Lipids detected in intermuscular fat of wild-type Wuzhishan pigs by negative-ion LC-MS

Intermuscular fat lies between skeletal muscles, beneath the muscle fascia. It was dissected from 11-month-old female wild-type Wuzhishan pigs after a 24-hour fast; these were controls for pigs lacking apolipoprotein E and the LDL receptor. Lipids were extracted with methyl tert-butyl ether and measured by C30 reversed-phase LC-MS in negative-ion mode, which favours fatty acids, lysophospholipids and ceramides.

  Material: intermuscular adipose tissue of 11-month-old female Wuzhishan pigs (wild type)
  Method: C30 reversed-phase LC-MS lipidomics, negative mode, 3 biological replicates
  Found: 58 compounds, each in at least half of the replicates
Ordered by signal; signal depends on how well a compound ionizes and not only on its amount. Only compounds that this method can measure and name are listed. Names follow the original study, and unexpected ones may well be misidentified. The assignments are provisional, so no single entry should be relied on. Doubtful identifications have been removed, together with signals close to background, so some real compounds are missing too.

Oleic acid; TG 18:0_18:1_18:1; LPE 20:4; Arachidonic acid; LPC 18:2; Stearic acid; FA 20:2; Docosapentaenoic acid; LPE 18:1; Palmitic acid; Cer 18:1;O2/16:0; DG 18:1_18:1; MG 18:0; LPC 18:1; Gondoic acid; Adrenic acid; LPC 16:0; MG 16:0; PE P-18:1/22:6; DG 18:1_18:2; Cholesterol sulfate; LPC 20:4; Cer 18:1;O2/22:0.
DG 16:1_18:1; PE P-18:0/20:5; DG 16:0_18:0; Cer 18:1;O2/18:0; LPE 22:4; Cer 18:1;O2/23:0; CL 18:2_18:2_18:2_18:2; Cer 18:1;O2/20:0; DG 18:0_18:1; LPE 16:0; Palmitoleic acid; DG 18:0_18:0; Gb3 18:1;O2/16:0; PE 16:0_22:6; LPI 20:4; GM3 18:1;O2/16:0; PE P-18:0_20:4; HexCer 18:1;O2/16:0; PS 18:1_22:6; LPC 20:3; PE P-18:0/22:6; Dihomo-gamma-linolenic acid; LPE P-16:0.
PE P-16:0/16:1; LPE 22:6; LPE 16:1; Docosahexaenoic acid; LPC 16:1; Cer 18:0;O2/22:0; LPC 22:5; FA 24:1; Myristic acid; Behenic acid; CAR 18:1; Palmitoylethanolamide.

Oleic acid, a stearoyl-dioleoyl triacylglycerol and arachidonoyl lysophosphatidylethanolamine give the largest signals. Tetralinoleoyl cardiolipin, a mitochondrial lipid, is detected, and some of it may come from adjacent muscle included during dissection.